# Arg-Phe

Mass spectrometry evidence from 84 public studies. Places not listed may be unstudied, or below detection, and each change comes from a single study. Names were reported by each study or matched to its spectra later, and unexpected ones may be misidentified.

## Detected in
feces (Mus musculus) | 19 studies
feces (Homo sapiens) | 10 studies
liver (Mus musculus) | 3 studies
colon contents (Mus musculus) | 3 studies
cecal contents (Gallus gallus) | 2 studies
saliva (Homo sapiens) | 2 studies
intestinal contents (Mus musculus) | 2 studies
tumor-associated macrophages (Mus musculus) | 2 studies
cecal contents (Mus musculus) | 2 studies
feces (Rattus norvegicus) | 2 studies
intestinal contents (Acrossocheilus fasciatus) | 1 study
abdomen (Apis mellifera) | 1 study
fruiting body (Auricularia heimuer) | 1 study
jejunal contents (Bos taurus) | 1 study
skeletal muscle (Capra hircus) | 1 study
rumen fluid (Capra hircus) | 1 study
seed (Chenopodium album) | 1 study
seed (Chenopodium formosanum) | 1 study
seed (Chenopodium quinoa) | 1 study
cultured cells (Chlorella) | 1 study
cultured cells (Coscinodiscus granii with Lagenisma coscinodisci) | 1 study
CHO cells (Cricetulus griseus) | 1 study
hindgut (Cyprinus carpio) | 1 study
hindgut (Cyprinus carpio with Aeromonas hydrophila) | 1 study
bulbil (Dioscorea polystachya) | 1 study
jejunal contents (Gallus gallus) | 1 study
liver (Gallus gallus) | 1 study
tuber (Gastrodia elata with Heyndrickxia coagulans) | 1 study
cultured cells (Hannaella zeae) | 1 study
HONE-1 cells (Homo sapiens) | 1 study
AGS cells (Homo sapiens) | 1 study
blood serum (Homo sapiens) | 1 study
cultured cells (Komagataella phaffii) | 1 study
feces (Mus musculus with Rhizopus microsporus) | 1 study
subcutaneous adipose tissue (Mus musculus) | 1 study
stomach (Mus musculus) | 1 study
cultured cells (Nostoc sp.) | 1 study
longissimus dorsi muscle (Oryctolagus cuniculus) | 1 study
longissimus dorsi muscle (Ovis aries) | 1 study
mycelium (Penicillium italicum) | 1 study
liver (Rattus norvegicus) | 1 study
colon (Rattus norvegicus) | 1 study
cecal contents (Rattus norvegicus) | 1 study
cultured cells (Salmonella enterica) | 1 study
intestine (Seriola dumerili) | 1 study
cultured cells (Staphylococcus aureus) | 1 study

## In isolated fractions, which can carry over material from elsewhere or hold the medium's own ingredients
cell suspension culture, soluble fraction (Arabidopsis thaliana) | 1 study
flower, culture medium (Dendrobium officinale) | 1 study
cultured cells, culture medium (Enterococcus faecium) | 1 study
gastric cancer organoids, culture medium (Homo sapiens) | 1 study
cultured cells, culture medium (Rhizopus microsporus) | 1 study
cultured cells, culture medium (Streptomyces sp. HU2014) | 1 study
synthetic bacterial community culture, culture medium (microbial community) | 1 study

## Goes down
bulbils of field-grown Tiegun yam (Dioscorea polystachya) | expansion stage (115 days) vs initiation stage (70 days) | 29x (n=6)
DMEM/F12 culture medium | E. coli-conditioned vs fresh DMEM/F12 medium | 20x (n=5)